# Metabolites in the midgut of control-fed Bombyx mori larvae (HILIC LC-MS, positive ion mode)

Midguts were taken from silkworm larvae given water for three days, serving as controls in a study of dietary supplementation with the nanocomposite ZIF8@ZIF67. Methanol extracts were separated by hydrophilic-interaction chromatography and measured by Orbitrap mass spectrometry in positive ion mode, which favours bases, amines, quaternary ammonium compounds and nucleobases. Silkworms feed exclusively on mulberry leaves, whose alkaloid 1-deoxynojirimycin is a glucosidase inhibitor that the insect tolerates.

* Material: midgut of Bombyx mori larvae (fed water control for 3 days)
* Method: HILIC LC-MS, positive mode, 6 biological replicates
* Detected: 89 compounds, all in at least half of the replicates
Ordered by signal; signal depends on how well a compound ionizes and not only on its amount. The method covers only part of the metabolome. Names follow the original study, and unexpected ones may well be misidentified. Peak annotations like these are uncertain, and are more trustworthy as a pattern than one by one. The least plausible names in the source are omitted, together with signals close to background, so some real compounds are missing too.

Hypoxanthine; N6,N6,N6-Trimethyllysine; Betaine; Tyrosine; Valine; Pipecolic acid; Glutamic acid; Carnitine; Histidine; Urocanic acid; 1-Deoxynojirimycin; Arginine; Methionine; Isoleucine; Citrulline; Acetylcholine; 4-Guanidinobutanoic acid; Leu-Phe; N-Acetylputrescine; Kynurenine; Leu-Leu; Asparagine; Guanine; Nicotinic acid; Riboflavin; Lys-Ala; Leu-Val; Phe-Val; Cholesterol.
Pro-Pro; Lysine; Pyridoxine; Deoxyadenosine; Cystine; Putrescine; Met-Phe; Hydroxyproline; Lys-Val; Arg-Thr; Pro-Phe; His-Leu; Phe-Gly; Adenosine; Gly-Arg; Leu-Thr; Ile-Ala; Deoxyinosine; Phe-Ala; Pro-Asp; Thiamine; Pro-Leu; His-Val; Lys-Gln; Spermidine; Lys-Gly; CAR 2:0; Phe-Arg; Cytosine.
1-Methylhistidine; Nicotinamide; Saccharopine; N-Acetylhistamine; Lys-Leu; Arg-Leu; His-Met; Pro-Ser; Asp-Pro; Lys-Thr; Thymine; Biliverdin; S-Adenosylmethionine; N-Acetylglucosamine; His-Thr; His-Glu; Ile-Glu; Pyridoxamine; Cystathionine; Arg-Asp; Gln-Pro; LPE 18:1; LPC 18:2; Glu-Gln; Gly-Thr; Pro-His; PC 18:3_18:3; Pro-Gln; LPC 18:1.
Arg-Lys; Maltose.

Hypoxanthine, N6,N6,N6-trimethyllysine and betaine lead the list, followed by amino acids and carnitine, the carrier that moves fatty acids into mitochondria. 1-Deoxynojirimycin, a mulberry alkaloid, is prominent and reflects the larva's diet. Biliverdin, the pigment bound by insect blue biliproteins, is also detected.